Title: Metabolites in the midgut of pink stem borer (Sesamia inferens) larvae fed on grass stems

The pink stem borer is a moth whose larvae bore into the stems of rice, sorghum, wild rice and other grasses. Here, third-instar larvae were reared for eight days on fresh stem sections of rice, sorghum, wild rice or the trap plant vetiver grass, then starved briefly. Whole midguts, without Malpighian tubules and hindgut, were then dissected, rinsed free of hemolymph and profiled by untargeted liquid chromatography–mass spectrometry in positive ion mode. The host plant can shape what a caterpillar absorbs, how it detoxifies plant compounds and which microbes live in its gut.

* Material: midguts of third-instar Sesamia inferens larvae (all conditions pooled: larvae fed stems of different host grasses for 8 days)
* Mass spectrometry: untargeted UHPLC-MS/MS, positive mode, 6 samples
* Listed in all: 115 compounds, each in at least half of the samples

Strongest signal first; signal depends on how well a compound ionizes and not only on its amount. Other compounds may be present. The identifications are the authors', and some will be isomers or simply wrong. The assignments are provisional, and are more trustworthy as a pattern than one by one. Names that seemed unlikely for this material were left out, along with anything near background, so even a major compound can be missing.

* LPC 18:2
* PC 16:0_20:4
* LPE 18:2
* LPE 18:1
* Choline
* CAR 18:1
* Arginine
* Tyrosine
* CAR 16:0
* Valine
* Tryptophan
* LPC 16:0
* Carnitine
* Riboflavin
* Methionine
* Isocitric acid
* Inosine
* Ile-Pro
* Glutamine
* MG 18:2
* Spermidine
* CAR 2:0
* Thiamine
* Glutamic acid
* CAR 18:0
* Histidine
* CAR 16:1
* Nicotinamide
* CAR 14:0
* 9-HODE
* Adenosine
* MG 16:0
* LPC 14:0
* CAR 18:2
* Levodopa
* Serine
* Lysine
* Methionine sulfoxide
* N6,N6,N6-Trimethyllysine
* Glycerophosphocholine
* Val-Ile
* Pipecolic acid
* Gly-Leu
* Phe-Pro
* Val-Pro
* GMP
* 1-Methyladenosine
* MG 14:0
* Ser-Leu
* Maltotriose
* Adenine
* Asn-Leu
* Asp-Pro
* Gly-Phe
* Cystine
* Ile-Phe
* Kynurenine
* Phosphoserine
* CAR 18:3
* Pro-Tyr
* N6-Acetyllysine
* Val-Lys
* Nicotinic acid
* CAR 4:0
* Phe-Val
* Ala-Pro
* 3-Carboxypropyl trimethylammonium
* Thr-Phe
* CDP-choline
* Phe-Asp
* Tyr-Leu
* Tyr-Val
* Phe-Ala
* N-Acetylputrescine
* Leu-Glu
* Sphinganine
* gamma-Glu-Cys
* MG 16:1
* CAR 14:1
* MG 18:0
* Leu-Thr
* Spermine
* Ile-Lys
* Lys-Pro
* Glutathione
* Phe-Thr
* Cys-Gly
* 5'-Methylthioadenosine
* Pro-Trp
* Glu-Arg
* Val-Arg
* Gly-Tyr
* Aspartic acid
* Ile-Gln
* Trp-Arg
* Asparagine
* Pro-Ser
* Val-Met
* Inositol 1-phosphate
* Lys-Trp
* Indole-3-acetic acid
* N-Acetylgalactosamine
* N-Acetylarginine
* Ser-Tyr
* 3-Hydroxykynurenine
* CAR 12:0
* Trp-Leu
* 2-Methylbutyrylcarnitine
* Gly-Lys
* Tyr-Tyr
* Glucuronic acid
* Ser-Lys
* Lys-Lys
* Trp-Asp
* Tyr-Gln

Lysophospholipids such as LPC 18:2 and LPE 18:2 lead the list, and there is a long series of acylcarnitines (CAR 2:0 to CAR 18:3), which points to active fatty acid handling in the gut epithelium. Many dipeptides and free amino acids are detected, consistent with ongoing protein digestion. The midgut was taken whole, so ingested plant material and gut microbes may contribute some compounds, such as indole-3-acetic acid.